## Plasma metabolites of Wistar-Kyoto rats by reversed-phase positive-mode targeted LC-MS/MS

Plasma from 40-week-old normotensive Wistar-Kyoto rats was profiled by widely targeted LC-MS/MS with multiple-reaction monitoring, using a C18 reversed-phase column and positive ionization. This mode favours basic and zwitterionic compounds such as lysophosphatidylcholines, acylcarnitines and amino acids.

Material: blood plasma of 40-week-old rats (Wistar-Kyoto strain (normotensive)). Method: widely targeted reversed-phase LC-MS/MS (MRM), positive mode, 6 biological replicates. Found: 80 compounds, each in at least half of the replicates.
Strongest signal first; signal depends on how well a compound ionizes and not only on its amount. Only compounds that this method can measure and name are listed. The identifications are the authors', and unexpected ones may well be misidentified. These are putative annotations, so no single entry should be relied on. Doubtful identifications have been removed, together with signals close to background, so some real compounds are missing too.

| rank | compound |
| --- | --- |
| 1 | LPC 15:0 |
| 2 | LPC 18:3 |
| 3 | LPC 14:0 |
| 4 | LPC 20:4 |
| 5 | LPC 18:1 |
| 6 | Leucine |
| 7 | LPC 22:5 |
| 8 | LPC 18:2 |
| 9 | N1-Methyl-4-pyridone-3-carboxamide |
| 10 | LPC 20:5 |
| 11 | Urea |
| 12 | Acetylglycine |
| 13 | CAR 18:1 |
| 14 | LPC 20:3 |
| 15 | CAR 5:0 |
| 16 | CAR 4:0 |
| 17 | LPC 16:0 |
| 18 | Cytosine |
| 19 | LPC O-16:0 |
| 20 | 5'-Methylthioadenosine |
| 21 | CAR 18:0 |
| 22 | Pro-Hyp |
| 23 | Corticosterone |
| 24 | CAR 3:0 |
| 25 | Arginine |
| 26 | LPC 18:0 |
| 27 | CAR 16:1 |
| 28 | LPC 20:2 |
| 29 | Serotonin |
| 30 | Creatinine |
| 31 | Isoleucine |
| 32 | LPC O-18:1 |
| 33 | Glycerophosphocholine |
| 34 | LPC 22:4 |
| 35 | Trigonelline |
| 36 | S1P 18:1;O2 |
| 37 | CAR 5:0;OH |
| 38 | Dimethylarginine |
| 39 | CAR 6:0 |
| 40 | 7-Methylguanine |
| 41 | SPB 18:1;O2 |
| 42 | CAR 14:2 |
| 43 | Indole-3-acetic acid |
| 44 | Biotin |
| 45 | Riboflavin |
| 46 | CAR 18:3 |
| 47 | CAR 2:0 |
| 48 | Adenosine |
| 49 | Cer 18:1;O2/24:1 |
| 50 | CAR 8:0 |
| 51 | Equol |
| 52 | Proline |
| 53 | N6,N6,N6-Trimethyllysine |
| 54 | Guanine |
| 55 | 1-Methyladenosine |
| 56 | SPB 18:0;O2 |
| 57 | CAR 20:1 |
| 58 | CAR 10:1 |
| 59 | CAR 12:1 |
| 60 | LPE P-16:0 |
| 61 | Urocanic acid |
| 62 | 2-Aminoadipic acid |
| 63 | LPC 20:1 |
| 64 | Ornithine |
| 65 | CAR 20:2 |
| 66 | 2-Methylbutyrylglycine |
| 67 | Ethanolamine |
| 68 | CAR 5:1 |
| 69 | Ala-His |
| 70 | 11-Dehydrocorticosterone |
| 71 | Ala-Phe |
| 72 | CAR 10:0 |
| 73 | 1-Methylhistamine |
| 74 | Ala-Lys |
| 75 | Methylguanidine |
| 76 | Choline |
| 77 | 1-Methylinosine |
| 78 | LPE P-18:1 |
| 79 | N-Acetylputrescine |
| 80 | Phosphocholine |

Lysophosphatidylcholines carrying a range of acyl chains dominate the signal. Leucine, urea, N1-methyl-4-pyridone-3-carboxamide and several acylcarnitines follow them. Corticosterone, the main glucocorticoid of rodents, is readily detected.